**Metabolites in early developing Nongken 58 rice grains at 10 versus 7 days after flowering**

Whole developing grains of the japonica rice cultivar Nongken 58 were collected from field-grown plants, freeze-dried, extracted with 80% methanol and profiled by reverse-phase liquid chromatography–mass spectrometry in positive ion mode. Between 7 and 10 days after flowering the endosperm shifts from cell division to the start of starch and storage-protein accumulation.

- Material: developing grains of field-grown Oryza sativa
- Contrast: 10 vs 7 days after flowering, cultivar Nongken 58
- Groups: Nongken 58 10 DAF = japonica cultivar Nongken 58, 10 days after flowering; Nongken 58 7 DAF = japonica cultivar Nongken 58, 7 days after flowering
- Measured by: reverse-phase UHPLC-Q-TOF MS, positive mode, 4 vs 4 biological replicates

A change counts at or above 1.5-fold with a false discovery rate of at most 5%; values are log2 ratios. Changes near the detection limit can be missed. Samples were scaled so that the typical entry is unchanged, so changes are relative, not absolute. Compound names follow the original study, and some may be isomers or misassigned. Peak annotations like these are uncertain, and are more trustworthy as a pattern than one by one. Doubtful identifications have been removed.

Of 52 compounds tested, 6 were higher and 4 lower in “Nongken 58 10 DAF” than in “Nongken 58 7 DAF”.

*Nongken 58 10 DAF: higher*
- Tricin 7-glucoside | +2.4, 4/4 agree
- MG 18:2 | +1.7, 4/4 agree
- 1-Aminocyclopropanecarboxylic acid | +1.0, 4/4 agree
- Isoorientin 7-O-glucoside | +0.9, 4/4 agree
- Glutamic acid | +0.9, 4/4 agree
- 2-Aminoadipic acid | +0.7, 4/4 agree

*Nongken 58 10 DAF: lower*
- GABA | -2.2, 4/4 agree
- Spermidine | -1.8, 4/4 agree
- Guanosine | -1.3, 4/4 agree
- LPC 18:3 | -0.8, 4/4 agree

The flavone glycoside tricin 7-glucoside rises about fivefold, while GABA and the polyamine spermidine, which is abundant in dividing tissue, decline.